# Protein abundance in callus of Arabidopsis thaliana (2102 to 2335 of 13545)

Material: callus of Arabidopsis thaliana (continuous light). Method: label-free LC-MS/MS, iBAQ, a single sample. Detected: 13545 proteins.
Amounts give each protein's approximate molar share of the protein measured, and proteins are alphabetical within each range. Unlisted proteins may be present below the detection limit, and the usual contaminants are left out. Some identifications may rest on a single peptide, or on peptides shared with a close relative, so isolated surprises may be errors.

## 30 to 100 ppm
  AAE5 Probable acyl-activating enzyme 5, peroxisomal
  AATP2 ADP,ATP carrier protein 2, chloroplastic
  ABA2 Xanthoxin dehydrogenase
  ACP1 Acyl carrier protein 1, chloroplastic
  AGD5 ADP-ribosylation factor GTPase-activating protein AGD5
  AHL25 AT-hook motif nuclear-localized protein 25
  AHL4 AT-hook motif nuclear-localized protein 4
  AIG2C Protein AIG2 C
  AIG2LB AIG2-like protein B
  ALDH2B7 Aldehyde dehydrogenase family 2 member B7, mitochondrial
  APUM24 Pumilio homolog 24
  ASB1 Anthranilate synthase beta subunit 1, chloroplastic
  At1g02080 Uncharacterized protein At1g02080
  At1g04555 Transmembrane protein
  At1g07040 2-oxoadipate dioxygenase/decarboxylase, chloroplastic
  At1g08370 mRNA-decapping enzyme-like protein
  At1g09490 NAD-dependent epimerase/dehydratase domain-containing protein
  At1g12010 1-aminocyclopropane-1-carboxylate oxidase 3
  At1g16740 50S ribosomal protein L20
  At1g16790 At1g16790
  At1g21090 (thale cress) hypothetical protein
  At1g27090 (thale cress) hypothetical protein
  At1g29370 GBF-interacting protein 1 N-terminal domain-containing protein
  At1g31730 AP-4 complex subunit epsilon
  At1g31760 DM2 domain-containing protein
  At1g44835 YbaK/aminoacyl-tRNA synthetase-associated domain-containing protein
  At1g51840 Malectin-like domain-containing protein
  At1g55890 Small ribosomal subunit protein mS78 (rPPR3a)
  At1g59960 NADP-dependent oxidoreductase domain-containing protein
  At1g62640 Beta-ketoacyl-[acyl-carrier-protein] synthase III, chloroplastic
  At1g63290 Ribulose-phosphate 3-epimerase
  At1g65020 At1g65020
  At1g65030 At1g65030
  At1g66680 AR401
  At1g67350 At1g67350
  At1g75510 At1g75700
  At1g79990 Coatomer subunit beta'-1
  At2g02570 Nucleic acid binding/RNA binding protein
  At2g16630 Uncharacterized protein At2g16630
  At2g18770 Signal recognition particle receptor subunit beta
  At2g19680 Copia-like retroelement pol polyprotein
  At2g25355 Ribosomal RNA-processing protein 40
  At2g26230 Uricase
  At2g35810 Ureidoglycolate hydrolase
  At2g37470 Histone H2B.4
  At2g39080 Uncharacterized protein At2g39080
  At2g45990 Ribosomal RNA small subunit methyltransferase G
  At3g02740 Peptidase A1 domain-containing protein
  At3g03070 NADH dehydrogenase [ubiquinone] iron-sulfur protein 6, mitochondrial
  At3g05500 REF/SRPP-like protein At3g05500
  At3g07470 DUF538 family protein
  At3g09925 Pollen Ole e 1 allergen and extensin family protein
  At3g11800 (thale cress) hypothetical protein
  At3g13060 YTH domain-containing family protein
  At3g25545 AT3g25550/MWL2_17
  At3g26450 Major latex protein, putative
  At3g30841 Metalloenzyme domain-containing protein
  At3g32930 6,7-dimethyl-8-ribityllumazine synthase
  AT3G52230
  At3g54760 Dentin sialophosphoprotein-like protein
  At3g55140 Pectate lyase
  At3g55605 At3g55605
  AT3G61540
  At4g11060 Single-stranded DNA-binding protein, mitochondrial
  At4g12790 GPN-loop GTPase 3
  AT4G14420
  At4g14930 (thale cress) hypothetical protein
  At4g16180 Uncharacterized protein
  At4g19150 Ankyrin repeat family protein
  At4g20150 Excitatory amino acid transporter
  At4g21110 AT4g21110/F7J7_50
  At4g22530 S-adenosyl-L-methionine-dependent methyltransferases superfamily protein
  At4g22690 Putative cytochrome P450 protein
  AT4G22720
  At4g26620 Sucrase-like protein
  At4g35850 Pentatricopeptide repeat-containing protein At4g35850, mitochondrial
  At4g35905 Protein preY, mitochondrial
  At4g38410 At4g38410
  At5g01210 AT5g01210/F7J8_190
  At5g02560 Probable histone H2A.4
  At5g02890 HXXXD-type acyl-transferase family protein
  At5g03430 FAD synthase
  At5g03610 GDSL esterase/lipase At5g03610
  At5g03905 Iron-sulfur assembly protein IscA-like 2, mitochondrial
  AT5G04750
  At5g11420 BIIDXI-like protein At5g11420
  At5g12410 THUMP domain-containing protein
  AT5G17070
  At5g19230 Uncharacterized GPI-anchored protein At5g19230
  At5g21060 Homoserine dehydrogenase
  At5g24710 Uncharacterized protein At5g24710
  At5g24840 tRNA (guanine-N(7)-)-methyltransferase
  At5g40080 Uncharacterized protein
  AT5G42830
  At5g58090 Glucan endo-1,3-beta-glucosidase 6
  At5g66590 (thale cress) hypothetical protein
  At5g66720 Probable protein phosphatase 2C 80
  ATJ1 Chaperone protein dnaJ 1, mitochondrial
  ATJ2 Chaperone protein dnaJ 2
  BGAL9 Beta-galactosidase 9
  CATHB2 Cathepsin B-like protease 2
  CBC2 Serine/threonine-protein kinase 52
  CBP20 Nuclear cap-binding protein subunit 2
  CCR4-1 Carbon catabolite repressor protein 4 homolog 1
  CHC1 Clathrin heavy chain 1
  CKA2 Casein kinase II subunit alpha-2
  clpP1 Chloroplastic ATP-dependent Clp protease proteolytic subunit 1
  CML20 Probable calcium-binding protein CML20
  CML49 Probable calcium-binding protein CML49
  CPK11 Calcium-dependent protein kinase 11
  CpNIFS3 Probable L-cysteine desulfhydrase, chloroplastic
  CPRD49 GDSL esterase/lipase CPRD49
  CPSF160 Cleavage and polyadenylation specificity factor subunit 1
  CSD3 Superoxide dismutase [Cu-Zn] 3
  CSN7 COP9 signalosome complex subunit 7
  CSP3 Cold shock domain-containing protein 3
  CuAOzeta Amine oxidase [copper-containing] zeta, peroxisomal
  CYB Transmembrane emp24 domain-containing protein p24delta4
  CYP21-4 Peptidyl-prolyl cis-trans isomerase CYP21-4
  D14 Strigolactone esterase D14
  DAD1 Dolichyl-diphosphooligosaccharide--protein glycosyltransferase subunit DAD1
  DGR1 Protein DUF642 L-GALACTONO-1,4-LACTONE-RESPONSIVE GENE 1
  DHDPS2 4-hydroxy-tetrahydrodipicolinate synthase 2, chloroplastic
  DHNAT1 1,4-dihydroxy-2-naphthoyl-CoA thioesterase 1
  DOX1 Alpha-dioxygenase 1
  EBP2 Probable rRNA-processing protein EBP2 homolog
  EIF4B2 Eukaryotic translation initiation factor 4B2
  EMB1796 Pentatricopeptide repeat-containing protein At3g49240, mitochondrial
  EMB2731 ER membrane protein complex subunit 8/9 homolog
  emb2742
  FAD-OXR Berberine bridge enzyme-like 22
  FPGS1 Folylpolyglutamate synthase
  FTIP4 FT-interacting protein 4
  FTSH4 ATP-dependent zinc metalloprotease FTSH 4, mitochondrial
  FY Flowering time control protein FY
  GGP1 Gamma-glutamyl peptidase 1
  GPX2 Probable glutathione peroxidase 2
  GRF5 14-3-3-like protein GF14 upsilon
  GSTU20 Glutathione S-transferase U20
  GSTZ1 Glutathione S-transferase Z1
  HDA19 Histone deacetylase 19
  HLP Large ribosomal subunit protein uL14mz
  HP30-1 Chloroplastic import inner membrane translocase subunit HP30-1
  HSBP Heat shock factor-binding protein
  HSP90-1 Heat shock protein 90-1
  HSP90-3 Heat shock protein 90-3
  ILR1 IAA-amino acid hydrolase ILR1
  IMPA4 Importin subunit alpha-4
  IPP1 Isopentenyl-diphosphate Delta-isomerase I, chloroplastic
  KIN10 SNF1-related protein kinase catalytic subunit alpha KIN10
  KING1 SNF1-related protein kinase regulatory subunit gamma-1
  LACS9 Long chain acyl-CoA synthetase 9, chloroplastic
  LPR2 Multicopper oxidase LPR2
  LSM7 Sm-like protein LSM7
  MCM4 DNA replication licensing factor MCM4
  MCM5 DNA replication licensing factor MCM5
  MKK1 Mitogen-activated protein kinase kinase 1
  MOCS2 Molybdopterin synthase catalytic subunit
  MSBP2 Membrane steroid-binding protein 2
  MSR1 Protein MANNAN SYNTHESIS-RELATED 1
  MVP1 Inactive GDSL esterase/lipase-like protein 25
  NAA10 N-terminal acetyltransferase A complex catalytic subunit NAA10
  NADP-ME1 NADP-dependent malic enzyme 1
  NMT1 Phosphoethanolamine N-methyltransferase 1
  NQR
  NRP2 NAP1-related protein 2
  NRPA1 DNA-directed RNA polymerase I subunit 1
  NUA Nuclear-pore anchor
  OEP37 Outer envelope pore protein 37, chloroplastic
  OVA1 Methionine--tRNA ligase, chloroplastic/mitochondrial
  PAP5 Probable plastid-lipid-associated protein 5, chloroplastic
  PAP6 Plastid-lipid-associated protein 6, chloroplastic
  PAT1 Anthranilate phosphoribosyltransferase, chloroplastic
  PER15 Peroxidase 15
  PER45 Peroxidase 45
  PFK7 ATP-dependent 6-phosphofructokinase 7
  PK Pyridoxal kinase
  PKP3 Plastidial pyruvate kinase 3, chloroplastic
  PNM1 Small ribosomal subunit protein mL104 (rPPR9)
  PP2A1 Serine/threonine-protein phosphatase PP2A-1 catalytic subunit
  PRA1B2 PRA1 family protein B2
  PRP31 U4/U6 small nuclear ribonucleoprotein Prp31 homolog
  PSD3 Phosphatidylserine decarboxylase proenzyme 3
  QQT2 GPN-loop GTPase QQT2
  RABF1 Ras-related protein RABF1
  RABF2B Ras-related protein RABF2b
  RAD23C Ubiquitin receptor RAD23c
  RBG6 Small ribosomal subunit protein mS86
  RBP47A Polyadenylate-binding protein RBP47A
  RGGA RGG repeats nuclear RNA binding protein A
  RH20 DEAD-box ATP-dependent RNA helicase 20
  RHIP1 RGS1-HXK1-interacting protein 1
  RHM1 Trifunctional UDP-glucose 4,6-dehydratase/UDP-4-keto-6-deoxy-D-glucose 3,5-epimerase/UDP-4-keto-L-rhamnose-reductase RHM1
  RPI3 Probable ribose-5-phosphate isomerase 3, chloroplastic
  RPL10AB Large ribosomal subunit protein uL1y
  RPL21M Large ribosomal subunit protein bL21m
  RPL35D Large ribosomal subunit protein uL29w
  RPN1B 26S proteasome non-ATPase regulatory subunit 2 homolog B
  RPP2C Large ribosomal subunit protein P2x
  RPS16B Small ribosomal subunit protein uS9y
  RPS5B Small ribosomal subunit protein uS7y
  SAL4 Probable 3'(2'),5'-bisphosphate nucleotidase 4
  SCL30 Serine/arginine-rich SC35-like splicing factor SCL30
  SCPL24 Serine carboxypeptidase 24
  SCPL25 Serine carboxypeptidase-like 25
  SCPL50 Serine carboxypeptidase-like 50
  SEC23B Protein transport protein SEC23 B
  SEC24B Protein transport protein SEC24 B
  SEC61G2
  SMC1 Structural maintenance of chromosomes protein 1
  SMC3 Structural maintenance of chromosomes protein 3
  SMT1 Cycloartenol-C-24-methyltransferase
  SMU1 Suppressor of mec-8 and unc-52 protein homolog 1
  SPT6 Transcription elongation factor SPT6 homolog
  SRC2 Protein SRC2 homolog
  SRP-54C Signal recognition particle subunit SRP54 3
  SSL8 Protein STRICTOSIDINE SYNTHASE-LIKE 8
  STT3A Dolichyl-diphosphooligosaccharide--protein glycosyltransferase subunit STT3A
  STT3B Dolichyl-diphosphooligosaccharide--protein glycosyltransferase subunit STT3B
  TFCB Tubulin-folding cofactor B
  TIM13 Mitochondrial import inner membrane translocase subunit TIM13
  TOM7-1 Mitochondrial import receptor subunit TOM7-1
  TPLATE Protein TPLATE
  TPR2 Topless-related protein 2
  TRM82
  UBP12 Ubiquitin C-terminal hydrolase 12
  UGT74B1 UDP-glycosyltransferase 74B1
  UGT89C1 Flavonol 7-O-rhamnosyltransferase
  URE Urease
  UXS1 UDP-glucuronic acid decarboxylase 1
  VHA-c''1 V-type proton ATPase subunit c''1
  VHA-F V-type proton ATPase subunit F
  VLN4 Villin-4
  YKT61 VAMP-like protein YKT61